Creatinine (entries 1 to 165 of 330)

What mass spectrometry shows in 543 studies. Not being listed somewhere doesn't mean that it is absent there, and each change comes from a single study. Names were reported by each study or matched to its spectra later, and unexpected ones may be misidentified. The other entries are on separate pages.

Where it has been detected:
• blood serum (Homo sapiens) | 49 studies
• blood plasma (Homo sapiens) | 45 studies
• feces (Mus musculus) | 38 studies
• blood serum (Mus musculus) | 38 studies
• feces (Homo sapiens) | 26 studies
• liver (Mus musculus) | 20 studies
• blood plasma (Mus musculus) | 16 studies
• blood serum (Rattus norvegicus) | 15 studies
• heart (Mus musculus) | 13 studies
• urine (Homo sapiens) | 12 studies
• blood (Homo sapiens) | 8 studies
• cecal contents (Mus musculus) | 8 studies
• colon contents (Mus musculus) | 8 studies
• brain (Mus musculus) | 7 studies
• rumen fluid (Bos taurus) | 5 studies
• blood plasma (Bos taurus) | 5 studies
• milk (Bos taurus) | 5 studies
• blood plasma (Rattus norvegicus) | 5 studies
• cecal contents (Gallus gallus) | 4 studies
• saliva (Homo sapiens) | 4 studies
• gastrocnemius muscle (Mus musculus) | 4 studies
• bone marrow-derived macrophages (Mus musculus) | 4 studies
• blood serum (Ovis aries) | 4 studies
• blood serum (Bos taurus) | 3 studies
• HEK293 cells (Homo sapiens) | 3 studies
• colon (Homo sapiens) | 3 studies
• MDA-MB-231 cells (Homo sapiens) | 3 studies
• breast milk (Homo sapiens) | 3 studies
• red blood cells (Homo sapiens) | 3 studies
• intestinal contents (Mus musculus) | 3 studies
• kidney (Mus musculus) | 3 studies
• longissimus dorsi muscle (Ovis aries) | 3 studies
• cecal contents (Rattus norvegicus) | 3 studies
• feces (Rattus norvegicus) | 3 studies
• blood serum (Sus scrofa) | 3 studies
• blood plasma (Sus scrofa) | 3 studies
• feces (Sus scrofa) | 3 studies
• feces (Bos taurus) | 2 studies
• rectal contents (Bos taurus) | 2 studies
• blood serum (Capra hircus) | 2 studies
• liver (Eleutheronema tetradactylum) | 2 studies
• blood serum (Gallus gallus) | 2 studies
• nasal lavage fluid (Homo sapiens) | 2 studies
• U2OS cells (Homo sapiens) | 2 studies
• HepG2 cells (Homo sapiens) | 2 studies
• AGS cells (Homo sapiens) | 2 studies
• cerebrospinal fluid (Homo sapiens) | 2 studies
• synovial fluid (Homo sapiens) | 2 studies
• sputum (Homo sapiens) | 2 studies
• THP-1 cells (Homo sapiens) | 2 studies
• intestinal contents (Larimichthys crocea) | 2 studies
• blood plasma (Macaca mulatta with Plasmodium knowlesi) | 2 studies
• bone marrow-derived dendritic cells (Mus musculus) | 2 studies
• colon (Mus musculus) | 2 studies
• placenta (Mus musculus) | 2 studies
• stomach (Mus musculus) | 2 studies
• hippocampus (Mus musculus) | 2 studies
• cerebral cortex (Mus musculus) | 2 studies
• immortalized bone marrow-derived macrophages (Mus musculus) | 2 studies
• quadriceps muscle (Mus musculus) | 2 studies
• embryonic fibroblasts (Mus musculus) | 2 studies
• blood plasma (Ovis aries) | 2 studies
• liver (Rattus norvegicus) | 2 studies
• milk (Sus scrofa) | 2 studies
• whey (Acetobacter fabarum with Lactococcus lactis with Bos taurus) | 1 study
• whey (Acetobacter ghanensis with Lactococcus lactis with Bos taurus) | 1 study
• whole body (Anopheles coluzzii with Plasmodium falciparum) | 1 study
• rumen fluid (Bos grunniens) | 1 study
• milk (Bos grunniens) | 1 study
• jejunum (Bos grunniens) | 1 study
• jejunum (Bos grunniens with Escherichia coli) | 1 study
• jejunum (Bos grunniens with Escherichia coli with Pediococcus pentosaceus) | 1 study
• liver (Bos taurus) | 1 study
• rumen epithelium (Bos taurus) | 1 study
• jejunal contents (Bos taurus) | 1 study
• colostrum (Bos taurus) | 1 study
• kefir (Bos taurus) | 1 study
• mammary epithelial cells (Bos taurus) | 1 study
• milk (Bubalus bubalis) | 1 study
• milk (Camelus bactrianus) | 1 study
• blood serum (Canis lupus familiaris) | 1 study
• blood plasma (Capra hircus) | 1 study
• testis (Capra hircus) | 1 study
• rectal contents (Capra hircus) | 1 study
• milk (Capra hircus) | 1 study
• feces (Capra hircus) | 1 study
• ovary (Capra hircus) | 1 study
• antler tip mesenchyme (Cervus nippon) | 1 study
• CHO cells (Cricetulus griseus) | 1 study
• hindgut (Cyprinus carpio) | 1 study
• hindgut (Cyprinus carpio with Aeromonas hydrophila) | 1 study
• intestinal contents (Cyprinus carpio) | 1 study
• larva (Danio rerio) | 1 study
• brain (Eleutheronema tetradactylum) | 1 study
• intestine (Eleutheronema tetradactylum) | 1 study
• epidermis (Epinephelus fuscoguttatus x Epinephelus lanceolatus) | 1 study
• milk (Equus asinus) | 1 study
• blood plasma (Equus caballus) | 1 study
• milk (Equus caballus) | 1 study
• blood serum (Felis catus) | 1 study
• feces (Felis catus) | 1 study
• lung (Gallus gallus) | 1 study
• lung (Gallus gallus with Avian orthoavulavirus 1) | 1 study
• feces (Gallus gallus) | 1 study
• liver (Gallus gallus) | 1 study
• subcutaneous adipose tissue (Gallus gallus domesticus) | 1 study
• hemolymph (Glossina morsitans morsitans) | 1 study
• iPSC-derived cardiomyocytes (Homo sapiens) | 1 study
• HL-60 cells (Homo sapiens) | 1 study
• T47D cells (Homo sapiens) | 1 study
• MT-4 cells (Homo sapiens) | 1 study
• colorectal tumor (Homo sapiens) | 1 study
• carotid atherosclerotic plaque (Homo sapiens) | 1 study
• NCI-H2452 cells (Homo sapiens) | 1 study
• bronchoalveolar lavage fluid (Homo sapiens with Mycoplasma pneumoniae) | 1 study
• vagina (Homo sapiens) | 1 study
• brain organoids (Homo sapiens) | 1 study
• H1792 cells (Homo sapiens) | 1 study
• colostrum (Homo sapiens) | 1 study
• dried blood spot (Homo sapiens) | 1 study
• stomach (Homo sapiens) | 1 study
• THLE-2 cells (Homo sapiens) | 1 study
• left atrial appendage (Homo sapiens) | 1 study
• monocytes (Homo sapiens) | 1 study
• CD14+ monocytes (Homo sapiens) | 1 study
• thrombus (Homo sapiens) | 1 study
• skin fibroblasts (Homo sapiens) | 1 study
• tear fluid (Homo sapiens) | 1 study
• seminal plasma (Homo sapiens) | 1 study
• platelets (Homo sapiens) | 1 study
• glioma cells (Homo sapiens) | 1 study
• pluripotent stem cells (Homo sapiens) | 1 study
• definitive endoderm (Homo sapiens) | 1 study
• kidney (Homo sapiens) | 1 study
• vitreous humor (Homo sapiens) | 1 study
• SH-SY5Y cells (Homo sapiens) | 1 study
• gastric cancer cell lines (Homo sapiens) | 1 study
• AGS cells (Homo sapiens with Helicobacter pylori) | 1 study
• AGS cells (Homo sapiens with Helicobacter pylori with Latilactobacillus sakei) | 1 study
• H1975 cells (Homo sapiens) | 1 study
• breast (Homo sapiens) | 1 study
• bronchial epithelial lining fluid (Homo sapiens) | 1 study
• Ramos cells (Homo sapiens) | 1 study
• B cells (Homo sapiens) | 1 study
• B cells (Homo sapiens with Human gammaherpesvirus 4) | 1 study
• PC-3M cells (Homo sapiens) | 1 study
• ciPTEC cells (Homo sapiens) | 1 study
• sweat (Homo sapiens) | 1 study
• skin (Homo sapiens) | 1 study
• HEK293T cells (Homo sapiens) | 1 study
• patient-derived xenograft tumor (Homo sapiens with Mus musculus) | 1 study
• breast tumor (Homo sapiens) | 1 study
• meconium (Homo sapiens) | 1 study
• leukocytes (Homo sapiens) | 1 study
• HepaRG cells (Homo sapiens) | 1 study
• oropharynx (Homo sapiens) | 1 study
• uterine fluid (Homo sapiens) | 1 study
• SCC13 cells (Homo sapiens) | 1 study
• semen (Homo sapiens) | 1 study
• MCF-7 cells (Homo sapiens) | 1 study
• HSC-3 cells (Homo sapiens) | 1 study
• ciPTEC-14.4 cells (Homo sapiens) | 1 study
• milk (Homo sapiens) | 1 study
• skeletal muscle (Homo sapiens) | 1 study
• glioblastoma xenograft (Homo sapiens with Mus musculus) | 1 study